Methylhistidine

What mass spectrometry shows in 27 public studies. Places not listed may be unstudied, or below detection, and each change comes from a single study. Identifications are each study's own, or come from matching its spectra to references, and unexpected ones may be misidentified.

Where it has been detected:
• blood (Homo sapiens); 5 studies
• blood plasma (Homo sapiens); 4 studies
• cultured cells (Schizosaccharomyces pombe); 3 studies
• blood serum (Homo sapiens); 2 studies
• red blood cells (Homo sapiens); 2 studies
• blood serum (Mus musculus); 2 studies
• liver (Mus musculus); 2 studies
• blood plasma (Mus musculus); 2 studies
• carotid atherosclerotic plaque (Homo sapiens); 1 study
• dried blood spot (Homo sapiens); 1 study
• monocytes (Homo sapiens); 1 study
• urine (Homo sapiens); 1 study
• SCC13 cells (Homo sapiens); 1 study
• colon (Macaca fascicularis); 1 study
• hepatopancreas (Macrobrachium rosenbergii); 1 study
• blood (Mus musculus); 1 study
• dorsal skin (Mus musculus); 1 study
• feces (Mus musculus); 1 study
• renal cortex (Mus musculus); 1 study
• renal medulla (Mus musculus); 1 study
• blood serum (Rattus norvegicus); 1 study

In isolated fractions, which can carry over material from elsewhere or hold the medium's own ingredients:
• HepG2 cells, culture medium (Homo sapiens); 1 study

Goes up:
• blood serum of mice | ketogenic diet vs control purified diet, at baseline (0 h) | 1.8× (n=5)
• blood serum of mice | ketogenic diet vs chow, at baseline (0 h) | 2.7× (n=5)
• Schizosaccharomyces pombe 972 h- cells grown in EMM2 minimal medium | 0.02% glucose (starvation) vs 2% glucose | 1.5× (n=3)
• Schizosaccharomyces pombe 972 h- cells grown in EMM2 minimal medium | 0.03% glucose vs 2% glucose | 4× (n=3)
• Schizosaccharomyces pombe 972 h- cells grown in EMM2 minimal medium | 0.04% glucose vs 2% glucose | 4.5× (n=3)
• Schizosaccharomyces pombe 972 h- cells grown in EMM2 minimal medium | 0.08% glucose vs 2% glucose | 2.7× (n=3)
• Schizosaccharomyces pombe 972 h- cells grown in EMM2 minimal medium | 0.1% glucose vs 2% glucose | 2.1× (n=3)

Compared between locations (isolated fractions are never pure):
• Mus musculus | liver vs dorsal skin, both after ethanol alone | 1.6× lower (n=3)